== PC O-16:0_16:1 ==

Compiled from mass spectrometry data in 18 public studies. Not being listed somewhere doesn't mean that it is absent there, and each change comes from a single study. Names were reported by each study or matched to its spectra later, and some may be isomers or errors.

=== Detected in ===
blood serum (Homo sapiens) [3 studies]
blood plasma (Homo sapiens) [2 studies]
HCT116 cells (Homo sapiens) [1 study]
HEK293T cells (Homo sapiens) [1 study]
colorectal tumor (Homo sapiens) [1 study]
LIM1215 cells (Homo sapiens) [1 study]
NCI-H460 cells (Homo sapiens) [1 study]
HEC-1-B cells (Homo sapiens) [1 study]
OVCAR-8 cells (Homo sapiens) [1 study]
PANC-1 cells (Homo sapiens) [1 study]
SW1990 cells (Homo sapiens) [1 study]
skin wound (Mus musculus) [1 study]
blood plasma (Mus musculus) [1 study]
C2C12 cells (Mus musculus) [1 study]
kidney (Mus musculus) [1 study]
backfat (Sus scrofa) [1 study]

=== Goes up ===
kidneys of male C57BL/6J mice; ischemia-reperfusion injury (45 days) vs uninjured, aged mice: 1.8× (n=3)
kidneys of male C57BL/6J mice; aged (12 months) vs young (8 weeks), uninjured: 1.6× (n=3)
kidneys of male C57BL/6J mice; aged (12 months) vs young (8 weeks), both after ischemia-reperfusion injury: 2.4× (n=3)

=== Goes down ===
human HCT116 colorectal cancer cells; ECI2 overexpression vs negative control vector: 1.9× (n=3)